**Pro-Asn**

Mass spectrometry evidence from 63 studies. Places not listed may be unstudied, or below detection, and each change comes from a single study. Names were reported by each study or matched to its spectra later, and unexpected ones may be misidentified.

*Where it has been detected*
• feces (Mus musculus); 8 studies
• feces (Homo sapiens); 4 studies
• colon contents (Mus musculus); 3 studies
• intestinal contents (Larimichthys crocea); 2 studies
• colon (Mus musculus); 2 studies
• intestinal contents (Acrossocheilus fasciatus); 1 study
• salivary gland (Aedes aegypti); 1 study
• rumen fluid (Bos grunniens); 1 study
• whole organism (Caenorhabditis elegans); 1 study
• antler tip mesenchyme (Cervus nippon); 1 study
• cultured cells (Chlorella sp.); 1 study
• liver (Eleutheronema tetradactylum); 1 study
• biofilm (Enterococcus faecalis); 1 study
• cecal contents (Gallus gallus); 1 study
• jejunal contents (Gallus gallus); 1 study
• leaf (Ginkgo biloba); 1 study
• Huh7 cells (Homo sapiens); 1 study
• blood plasma (Homo sapiens); 1 study
• A549 cells (Homo sapiens); 1 study
• HEK293 cells (Homo sapiens); 1 study
• diabetic foot ulcer (Homo sapiens with Staphylococcus aureus); 1 study
• AGS cells (Homo sapiens); 1 study
• breast milk (Homo sapiens); 1 study
• A2780/DDP cells (Homo sapiens); 1 study
• blood serum (Mus musculus); 1 study
• liver (Mus musculus); 1 study
• hepatocellular carcinoma (Mus musculus); 1 study
• 4T1 tumor (Mus musculus); 1 study
• intestinal contents (Mus musculus); 1 study
• intestinal contents (Mus musculus with Escherichia coli); 1 study
• NIH-3T3 cells (Mus musculus); 1 study
• bone marrow-derived macrophages (Mus musculus); 1 study
• root (Nicotiana tabacum); 1 study
• longissimus dorsi muscle (Oryctolagus cuniculus); 1 study
• longissimus dorsi muscle (Ovis aries); 1 study
• rhizome (Paris fargesii); 1 study
• rhizome (Paris forrestii); 1 study
• rhizome (Paris polyphylla); 1 study
• rhizome (Paris polyphylla var. yunnanensis); 1 study
• gill (Penaeus vannamei); 1 study
• cultured cells (Proteus mirabilis); 1 study
• esophagus (Rattus norvegicus); 1 study
• root (Sorghum bicolor); 1 study
• cultured cells (Staphylococcus aureus); 1 study
• cultured cells (Streptomyces coelicolor); 1 study
• leaf (Zea mays); 1 study

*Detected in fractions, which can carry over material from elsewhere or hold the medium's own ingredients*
• cultured cells, culture medium (Akkermansia muciniphila); 1 study
• cultured cells, culture medium (Enterococcus faecium); 1 study
• cultured cells, culture medium (Lacticaseibacillus rhamnosus); 1 study
• root, root exudates (Musa acuminata); 1 study
• cultured cells, culture medium (Rhizopus microsporus); 1 study
• cultured cells, culture medium (Saccharomyces cerevisiae); 1 study
• cultured cells, culture medium (Saccharomyces cerevisiae with Weissella confusa); 1 study
• cultured cells, culture medium (Weissella confusa); 1 study
• synthetic bacterial community culture, culture medium (microbial community); 1 study

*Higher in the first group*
• uric acid (6400 µmol/L, 48 h) vs MRS medium alone [conditioned MRS medium of Lacticaseibacillus rhamnosus M2b cultures]: 1.7-fold (n=6)

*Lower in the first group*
• Newcastle disease virus infection (MOI 3, 24 h) vs mock [human A549 lung carcinoma cells]: 1.5-fold (n=5)
• 15 ppt vs 1 ppt salinity, both with 100 µg/L norfloxacin [cells of the halotolerant microalga Chlorella sp. AMC-2 grown in synthetic aquaculture wastewater with 100 µg/L norfloxacin]: 2.5-fold (n=3)
• Weissella confusa-conditioned medium vs fresh YPDM [culture supernatant of Saccharomyces cerevisiae F23]: 3.3-fold (n=3)
• after vs before S. cerevisiae F23 cultivation in Weissella-conditioned medium [culture supernatant of Saccharomyces cerevisiae F23 vs culture supernatant of Weissella confusa AR1038 grown in YPDM, filter-sterilized]: 3.1-fold (n=3)
• cefoperazone in drinking water vs clean water [feces of mice]: 3-fold (n=5)